**Metabolites detected in plasma of Thoroughbred mares around foaling (GC-MS)**

Blood was drawn from the jugular vein of healthy pregnant Thoroughbred mares daily in the days before foaling and at intervals up to a week afterwards. Plasma was extracted with methanol–chloroform–water, derivatized with trimethylsilyl groups and analysed by gas chromatography–mass spectrometry, which suits small polar molecules such as amino acids, organic acids, sugars, sugar alcohols and free fatty acids. The list gives the compounds identified across all time points together.

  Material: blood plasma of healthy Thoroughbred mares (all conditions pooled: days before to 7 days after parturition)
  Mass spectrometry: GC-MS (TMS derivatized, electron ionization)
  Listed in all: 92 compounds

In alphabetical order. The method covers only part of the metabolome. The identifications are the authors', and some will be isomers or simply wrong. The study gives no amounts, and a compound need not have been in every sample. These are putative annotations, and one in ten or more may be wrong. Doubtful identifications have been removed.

  1,5-Anhydroglucitol
  2-Aminoadipic acid
  2-Hydroxy-3-methylbutyric acid
  2-Hydroxybutyric acid
  2-Hydroxyisobutyric acid
  2-Oxoadipic acid
  2-Oxobutanoic acid
  3-Hydroxybenzoic acid
  3-Hydroxybutyric acid
  3-Hydroxypropionic acid
  3-Methyl-2-oxovaleric acid
  4-Hydroxyproline
  Alanine
  Arabitol
  Asparagine
  Aspartic acid
  Azelaic acid
  Benzoic acid
  beta-Alanine
  Cholesterol
  Citric acid
  Creatinine
  Cysteine
  Cystine
  Dihydrouracil
  Dimethylglycine
  Erythritol
  Fucose
  Fumaric acid
  Galactitol
  Galactose
  Glucose
  Glucuronic acid
  Glutamic acid
  Glutamine
  Glutaric acid
  Glyceric acid
  Glycerol
  Glycerol 3-phosphate
  Glycine
  Glycolic acid
  Heptadecanoic acid
  Hippuric acid
  Histidine
  Inosine
  Inositol
  Isoleucine
  Isomaltose
  Ketoleucine
  Lactic acid
  Lactose
  Lauric acid
  Leucine
  Linoleic acid
  Lysine
  Malic acid
  Malonic acid
  Maltose
  Mannitol
  Mannose
  Methionine
  MG 18:0
  Myristic acid
  N-Acetylglutamine
  Nonanoic acid
  Oleic acid
  Ornithine
  Oxalic acid
  p-Cresol
  Palmitic acid
  Palmitoleic acid
  Phenylalanine
  Phosphate
  Phosphoethanolamine
  Proline
  Pyroglutamic acid
  Pyruvic acid
  Ribonic acid
  Serine
  Stearic acid
  Succinic acid
  Taurine
  Threonic acid
  Threonine
  Tryptophan
  Tyrosine
  Urea
  Uric acid
  Uridine
  Valine
  Xylitol
  Xylulose

Besides amino acids, glucose, pyruvate and lactate, citric acid cycle intermediates, the ketone body 3-hydroxybutyric acid and free fatty acids, the list includes hippuric acid, formed from microbial breakdown products of plant-derived aromatic compounds, and p-cresol, a gut microbial product of tyrosine, as expected in a grazing herbivore. Several sugar alcohols such as arabitol, erythritol, xylitol and mannitol were also detected. Because samples from before, during and after foaling are combined, the list does not show when any compound is present.